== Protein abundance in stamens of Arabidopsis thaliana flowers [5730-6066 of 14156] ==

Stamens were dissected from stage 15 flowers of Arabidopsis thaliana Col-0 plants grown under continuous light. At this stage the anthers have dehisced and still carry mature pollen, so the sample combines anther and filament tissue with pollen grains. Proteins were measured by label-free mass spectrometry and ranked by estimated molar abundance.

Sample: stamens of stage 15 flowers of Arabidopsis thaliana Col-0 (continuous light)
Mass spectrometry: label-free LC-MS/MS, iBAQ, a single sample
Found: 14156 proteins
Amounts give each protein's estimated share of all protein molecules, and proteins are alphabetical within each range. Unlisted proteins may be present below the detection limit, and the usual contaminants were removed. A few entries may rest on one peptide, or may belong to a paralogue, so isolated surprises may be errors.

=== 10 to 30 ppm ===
AAE16 – Probable acyl-activating enzyme 16, chloroplastic
AAE18 – Probable acyl-activating enzyme 18, peroxisomal
ABCC5 – ABC transporter C family member 5
ABCC8 – ABC transporter C family member 8
ADF6 – Actin-depolymerizing factor 6
AER – NADPH-dependent oxidoreductase 2-alkenal reductase
AGD14 – Probable ADP-ribosylation factor GTPase-activating protein AGD14
AHASS2 – Acetolactate synthase small subunit 2, chloroplastic
AHL14 – AT-hook motif nuclear-localized protein 14
AIG2LD – AIG2-like protein D
AN – C-terminal binding protein AN
APUM4 – Pumilio homolog 4
ARAC4 – Rac-like GTP-binding protein ARAC4
ARASP2 – Probable membrane metalloprotease ARASP2, chloroplastic
ARPC1A – Actin-related protein 2/3 complex subunit 1A
ARR1 – Two-component response regulator ARR1
ASK8 – Shaggy-related protein kinase theta
AT14A
At1g04350 – 1-aminocyclopropane-1-carboxylate oxidase homolog 6
At1g06060 – LisH and RanBPM domains containing protein
At1g06650 – 1-aminocyclopropane-1-carboxylate oxidase homolog 3
At1g12380 – DUF7963 domain-containing protein
At1g14620 – Large ribosomal subunit protein mL46
At1g15060 – Alpha/beta hydrolase family protein
At1g15400 – Uncharacterized protein At1g15400
At1g19370 – F18O14.9
At1g21500 – (thale cress) hypothetical protein
At1g23700 – Protein kinase superfamily protein
At1g24350 – AT1G24350 protein
At1g26160 – 5'-deoxynucleotidase
At1g29980 – Uncharacterized protein T1P2.9
At1g30730 – Berberine bridge enzyme-like 11
At1g31550 – GDSL esterase/lipase At1g31550
At1g35220 – FAM91 carboxy-terminus protein
At1g43860 – At1g43860
At1g44770 – At1g44770
At1g47278 – IMS import disulfide relay-system CHCH-CHCH-like Cx9C domain-containing protein
At1g48200 – At1g48200
AT1G50120
At1g50570 – At1g50570
At1g52320 – Kinesin-like protein
At1g52780 – RING-type E3 ubiquitin transferase
At1g54790 – GDSL esterase/lipase At1g54790
At1g55450 – S-adenosyl-L-methionine-dependent methyltransferases superfamily protein
At1g65000 – At1g65000
At1g65560 – Zinc-binding dehydrogenase family protein
At1g66520 – Methionyl-tRNA formyltransferase, mitochondrial
At1g67410 – Exostosin family protein
At1g71790 – F-actin-capping protein subunit beta
At1g72170 – MICOS complex subunit Mic10
At1g74280 – Alpha/beta-Hydrolases superfamily protein
At1g75050 – Pathogenesis-related thaumatin superfamily protein
At1g75210 – Cytosolic IMP-GMP specific 5-nucleotidase, putative
At1g76760 – Thioredoxin Y1, chloroplastic
At1g77480 – Aspartic proteinase Asp1
At1g77700 – Pathogenesis-related thaumatin superfamily protein
At1g80530 – Major facilitator superfamily protein
At2g04410 – RPM1-interacting protein 4 (RIN4) family protein
At2g04900 – Transmembrane protein 256 homolog
At2g05260 – (thale cress) hypothetical protein
At2g19340 – Uncharacterized protein At2g19340
At2g20440 – Ypt/Rab-GAP domain of gyp1p superfamily protein
At2g21720 – ArgH (DUF639)
At2g22180 – Hydroxyproline-rich glycoprotein family protein
At2g25730 – Zinc finger FYVE domain protein
At2g29590 – Acyl-coenzyme A thioesterase 13
At2g31710 – Vacuolar ATPase assembly integral membrane protein VMA21 homolog
At2g31800 – Protein kinase domain-containing protein
At2g32150 – Haloacid dehalogenase-like hydrolase (HAD) superfamily protein
At2g32450 – Uncharacterized TPR repeat-containing protein At2g32450
At2g35410 – Putative chloroplast RNA binding protein
At2g35736 – Uncharacterized protein
At2g37050 – Putative receptor-like protein kinase
At2g37160 – Uncharacterized protein At2g37160
At2g38180 – GDSL esterase/lipase At2g38180
At2g40090 – Putative ABC1 protein At2g40090
At2g43870 – Pectin lyase-like superfamily protein
At2g44830 – non-specific serine/threonine protein kinase
At2g46560 – Uncharacterized protein At2g46560
At2g46900 – AT2G46900 protein
At3g01560 – Proline-rich receptor-like kinase, putative (DUF1421)
At3g03060 – AAA+ ATPase domain-containing protein
At3g03570 – (thale cress) hypothetical protein
At3g03590 – DM2 domain-containing protein
At3g04470 – Uncharacterized protein At3g04470
At3g04480 – Diphthine--ammonia ligase
At3g04500 – (thale cress) hypothetical protein
At3g08930 – LIMR family protein At3g08930
At3g08960 – ARM repeat superfamily protein
At3g10290 – Probable sugar phosphate/phosphate translocator At3g10290
At3g11230 – Protein yippee-like At3g11230
At3g11620 – Alpha/beta-Hydrolases superfamily protein
At3g13224 – Uncharacterized protein At3g13224
At3g15590 – Pentatricopeptide repeat-containing protein At3g15590, mitochondrial
At3g19000 – 2-oxoglutarate (2OG) and Fe(II)-dependent oxygenase superfamily protein
At3g19120 – AT3g19120/MVI11_3
At3g20720 – Amino-terminal region of chorein
At3g28700 – Protein arginine methyltransferase NDUFAF7
At3g46100 – Histidine--tRNA ligase, chloroplastic/mitochondrial
At3g47610 – (thale cress) hypothetical protein
At3g50280 – Uncharacterized acetyltransferase At3g50280
At3g50370 – Uncharacterized protein
At3g50580 – Proline-rich family protein
At3g50790 – Putative LEA protein
At3g51980 – Nucleotide exchange factor Fes1 domain-containing protein
AT3G52620
AT3G52660
At3g53100 – GDSL esterase/lipase At3g53100
At3g54040 – PAR1 protein
At3g56080 – Probable methyltransferase PMT22
AT3G62650
At3g62810 – (thale cress) hypothetical protein
At4g06599 – Ubiquitin-like domain-containing CTD phosphatase
At4g09150 – T-complex protein 11
At4g09620 – Uncharacterized protein At4g09620
At4g10280 – (thale cress) hypothetical protein
At4g10360 – AT4G10360 protein
At4g12580 – At4g12580
At4g13860 – RNA-binding (RRM/RBD/RNP motifs) family protein
At4g15010 – AT4G15010 protein
At4g15620 – CASP-like protein 1E2
AT4G16200
AT4G16330
At4g20330 – Transcription initiation factor IIE subunit beta
At4g24160 – 1-acylglycerol-3-phosphate O-acyltransferase
At4g24880 – Snurportin-1
At4g27450 – (thale cress) hypothetical protein
At4g27720 – Molybdate-anion transporter
At4g29360 – Glucan endo-1,3-beta-glucosidase 12
At4g29950 – Ypt/Rab-GAP domain of gyp1p superfamily protein
At4g30500 – Uncharacterized protein AT4g30500
At4g31230 – RING-type E3 ubiquitin transferase
At4g32590 – 2Fe-2S ferredoxin-type domain-containing protein
At4g33500 – Probable protein phosphatase 2C 62
At4g33740 – Myb-like protein X
At5g08200 – At5g08200
At5g11960 – Probable magnesium transporter NIPA9
At5g16060 – COX assembly mitochondrial protein
At5g16120 – Serine aminopeptidase S33 domain-containing protein
At5g16890 – Exostosin family protein
AT5G22460
At5g24010 – Probable receptor-like protein kinase At5g24010
At5g25070 – Neurofilament light protein
At5g25530 – J domain-containing protein
At5g35680 – Eukaryotic translation initiation factor 4C
AT5G37360
At5g37590 – Tetratricopeptide repeat (TPR)-like superfamily protein
At5g39880 – Transmembrane protein
At5g41330 – BTB/POZ domain-containing protein At5g41330
AT5G42070
At5g44710 – Small ribosomal subunit protein mS33
AT5G47420
At5g50840 – Alpha-taxilin-like protein
At5g51180 – DUF676 domain-containing protein
AT5G51410
At5g52180 – Dbj|BAA83359.1
At5g52890 – AT hook motif-containing protein
At5g53330 – (thale cress) hypothetical protein
At5g62290 – Chloride conductance regulatory protein ICln
At5g63260 – Zinc finger CCCH domain-containing protein 67
At5g64820 – Transmembrane protein
At5g65250 – Transmembrane protein
At5g66090 – Cell wall integrity/stress response component
At5g66330 – Leucine-rich repeat (LRR) family protein
At5g67290 – Uncharacterized protein At5g67290
AtbZIP52
ATP1 – Probable pterin-4-alpha-carbinolamine dehydratase, chloroplastic
AVT1A – Amino acid transporter AVT1A
B'ETA – Serine/threonine protein phosphatase 2A 59 kDa regulatory subunit B' eta isoform
B'THETA – Serine/threonine protein phosphatase 2A 57 kDa regulatory subunit B' theta isoform
BIG1 – Brefeldin A-inhibited guanine nucleotide-exchange protein 1
BIP3 – Heat shock 70 kDa protein BIP3
BIR2 – Inactive LRR receptor-like serine/threonine-protein kinase BIR2
CAMTA5 – Calmodulin-binding transcription activator 5
CAX1 – Vacuolar cation/proton exchanger 1
CBSDUF7 – DUF21 domain-containing protein At1g47330
CHLH – Magnesium-chelatase subunit ChlH, chloroplastic
CHX13 – Cation/H(+) symporter 13
CHX28 – Cation/H(+) antiporter 28
CPK4 – Calcium-dependent protein kinase 4
CpNIFS3 – Probable L-cysteine desulfhydrase, chloroplastic
CRRSP55 – Cysteine-rich repeat secretory protein 55
CRWN3 – Protein CROWDED NUCLEI 3
CSA1 – Disease resistance-like protein CSA1
CSY1 – Citrate synthase 1, peroxisomal
CTN – Splicing factor Cactin
CYP21-3 – Peptidyl-prolyl cis-trans isomerase CYP21-3, mitochondrial
CYP40 – Peptidyl-prolyl cis-trans isomerase CYP40
CYP59 – Peptidyl-prolyl cis-trans isomerase CYP59
CYP63 – Peptidyl-prolyl cis-trans isomerase CYP63
DGK4 – Diacylglycerol kinase 4
DHNAT2 – 1,4-dihydroxy-2-naphthoyl-CoA thioesterase 2
DIN4 – 2-oxoisovalerate dehydrogenase subunit beta 2, mitochondrial
DOX2 – Alpha-dioxygenase 2
DVR – Divinyl chlorophyllide a 8-vinyl-reductase, chloroplastic
EIF3B-2
ELP4 – Elongator complex protein 4
EMB86 – Alanine--tRNA ligase, chloroplastic/mitochondrial
EPSIN3 – Clathrin interactor EPSIN 3
ESP1
EXPA15 – Expansin-A15
FAO4B – Long-chain-alcohol oxidase FAO4B
FATB – Palmitoyl-acyl carrier protein thioesterase, chloroplastic
FH – Frataxin, mitochondrial
FHA2 – FHA domain-containing protein FHA2
FKBP16-1 – Peptidyl-prolyl cis-trans isomerase FKBP16-1, chloroplastic
FLA10 – Fasciclin-like arabinogalactan protein 10
FLA5 – Fasciclin-like arabinogalactan protein 5
FLAP1 – FLUCTUATING-LIGHT-ACCLIMATION protein 1, chloroplastic
FLZ6 – FCS-Like Zinc finger 6
FTSH9 – ATP-dependent zinc metalloprotease FTSH 9, chloroplastic
FTSHI4 – Probable inactive ATP-dependent zinc metalloprotease FTSHI 4, chloroplastic
GAUT13 – Probable galacturonosyltransferase 13
GAUT3 – Probable galacturonosyltransferase 3
GGT2 – Glutathione hydrolase 2
GMT1 – Glycosylinositol phosphorylceramide mannosyl transferase 1
GN – ARF guanine-nucleotide exchange factor GNOM
GNAT9 – GCN5-related N-acetyltransferase 9
GONST3 – GDP-mannose transporter GONST3
GRXS14 – Monothiol glutaredoxin-S14, chloroplastic
HAG3 – Elongator complex protein 3
HCF101 – Fe-S cluster assembly factor HCF101, chloroplastic
HIPL2 – HIPL2 protein
HOS1 – E3 ubiquitin-protein ligase HOS1
HPAT3 – Hydroxyproline O-arabinosyltransferase 3
HSD2 – 11-beta-hydroxysteroid dehydrogenase-like 2
HY5 – Transcription factor HY5
IMPA3 – Importin subunit alpha-3
IMPDH – Inosine-5'-monophosphate dehydrogenase 1
INVA – Alkaline/neutral invertase A, mitochondrial
IP5P15 – Type II inositol polyphosphate 5-phosphatase 15
ISA1 – Isoamylase 1, chloroplastic
KAS – 3-oxoacyl-[acyl-carrier-protein] synthase, mitochondrial
KCS11 – 3-ketoacyl-CoA synthase 11
KEG – E3 ubiquitin-protein ligase KEG
KELP – RNA polymerase II transcriptional coactivator KELP
KIN14J – Kinesin-like protein KIN-14J
LAC10 – Laccase-10
LARP6B – La-related protein 6B
LPAT3 – 1-acyl-sn-glycerol-3-phosphate acyltransferase 3
LTO1 – Thiol-disulfide oxidoreductase LTO1
LTPG13 – Non-specific lipid transfer protein GPI-anchored 13
M3KE1 – MAP3K epsilon protein kinase 1
MED4 – Mediator of RNA polymerase II transcription subunit 4
MEMB11 – Membrin-11
MES2 – Methylesterase 2
MIOX4 – Inositol oxygenase 4
ML2 – Protein MEI2-like 2
MOS14 – Transportin MOS14
MPK16 – Mitogen-activated protein kinase 16
MSI5 – WD-40 repeat-containing protein MSI5
NAP1;4 – Nucleosome assembly protein 1;4
NEDD1 – Protein NEDD1
NPC3 – Non-specific phospholipase C3
NPSN11 – Novel plant SNARE 11
NSH3 – Nucleoside hydrolase 3
NUDT9 – Nudix hydrolase 9
NUP160 – Nuclear pore complex protein NUP160
NUP96 – Nuclear pore complex protein NUP96
OEP21B – Outer envelope pore protein 21B, chloroplastic
ORRM2 – Organelle RRM domain-containing protein 2, mitochondrial
OSCA1 – Hyperosmolality-gated Ca2+ permeable channel 1.1
PAH1 – Phosphatidate phosphatase PAH1
PAO4 – Probable polyamine oxidase 4
PAT08 – Protein S-acyltransferase 8
PAT10 – Protein S-acyltransferase 10
PAT13 – Probable protein S-acyltransferase 13
PATL5 – Patellin-5
PDV2 – Plastid division protein PDV2
PEL1 – Protein PELOTA 1
PGL2 – Probable 6-phosphogluconolactonase 2
PI – Floral homeotic protein PISTILLATA
PIL1 – Transcription factor PIL1
PIP5K6 – Phosphatidylinositol 4-phosphate 5-kinase 6
PIRL3 – Plant intracellular Ras-group-related LRR protein 3
PP2B11 – F-box protein PP2-B11
PRA1A2 – PRA1 family protein A2
PTEN2B – Phosphatidylinositol 3,4,5-trisphosphate 3-phosphatase and protein-tyrosine-phosphatase PTEN2B
PU1 – Pullulanase 1, chloroplastic
PUB43 – U-box domain-containing protein 43
PUR3 – Phosphoribosylglycinamide formyltransferase, chloroplastic
PUX13 – Plant UBX domain-containing protein 13
RAP74 – Transcription initiation factor IIF subunit alpha
RBOHD – Respiratory burst oxidase homolog protein D
RD29A – Low-temperature-induced 78 kDa protein
RGTB1 – Geranylgeranyl transferase type-2 subunit beta 1
RH24 – DEAD-box ATP-dependent RNA helicase 24
ROD1 – Phosphatidylcholine:diacylglycerol cholinephosphotransferase 1
RPA3A – Replication protein A 14 kDa subunit A
rpl23-A – Large ribosomal subunit protein uL23cz/uL23cy
RPL35AC – Large ribosomal subunit protein eL33y
RPP8 – Disease resistance protein RPP8
RPS2D – Small ribosomal subunit protein uS5w
RPS31 – Small ribosomal subunit protein bTHXc
RPT6B – 26S proteasome regulatory subunit 8 homolog B
RRA2 – Arabinosyltransferase RRA2
RRP46 – Exosome complex exonuclease RRP46 homolog
RS31 – Serine/arginine-rich splicing factor RS31
SBT4.14 – Subtilisin-like protease SBT4.14
SEC16B – Protein transport protein SEC16B homolog
SEC5B – Exocyst complex component SEC5B
sks17
SPL3 – Squamosa promoter-binding-like protein 3
SR – Serine racemase
SRK2F – Serine/threonine-protein kinase SRK2F
SRP9 – Signal recognition particle 9 kDa protein
STE1 – Delta(7)-sterol-C5(6)-desaturase 1
STP2 – Sugar transport protein 2
SUB1
SVR3 – Putative elongation factor TypA-like SVR3, chloroplastic
SWEET4 – Bidirectional sugar transporter SWEET4
SYP21 – Syntaxin-21
TAR4 – Tryptophan aminotransferase-related protein 4
TED7 – Protein TRACHEARY ELEMENT DIFFERENTIATION-RELATED 7
TFCC – Tubulin-folding cofactor C
TFCD – Tubulin-folding cofactor D
TGD1 – Protein TRIGALACTOSYLDIACYLGLYCEROL 1, chloroplastic
TGD4 – Protein TRIGALACTOSYLDIACYLGLYCEROL 4, chloroplastic
THO6 – THO complex subunit 6
TIM21 – Probable mitochondrial import inner membrane translocase subunit TIM21
TOC120 – Translocase of chloroplast 120, chloroplastic
TPR2
TPS11 – Probable alpha,alpha-trehalose-phosphate synthase [UDP-forming] 11
TPS14 – S-(+)-linalool synthase, chloroplastic
UBC23 – Probable ubiquitin-conjugating enzyme E2 23
UBP5 – Ubiquitin carboxyl-terminal hydrolase 5
UGT73B3 – UDP-glycosyltransferase 73B3
UGT74C1 – UDP-glycosyltransferase 74C1
UGT75B1 – UDP-glycosyltransferase 75B1
UPF3 – Regulator of nonsense transcripts UPF3
VPS20.1 – Vacuolar protein sorting-associated protein 20 homolog 1
VPS36 – Vacuolar protein sorting-associated protein 36
VRN1 – B3 domain-containing transcription factor VRN1
WEL1 – Protein WEAK CHLOROPLAST MOVEMENT UNDER BLUE LIGHT-like 1
XI-2 – Myosin-6
XTH11 – Probable xyloglucan endotransglucosylase/hydrolase protein 11
XYLT – Beta-1,2-xylosyltransferase